PE 16:1_17:1

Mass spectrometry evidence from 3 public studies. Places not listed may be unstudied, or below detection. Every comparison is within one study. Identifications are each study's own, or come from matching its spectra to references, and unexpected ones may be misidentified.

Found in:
* cultured cells (Escherichia coli)  1 study
* cultured cells (Proteus mirabilis)  1 study

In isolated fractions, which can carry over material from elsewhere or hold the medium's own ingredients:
* flight muscle, mitochondria (Drosophila melanogaster)  1 study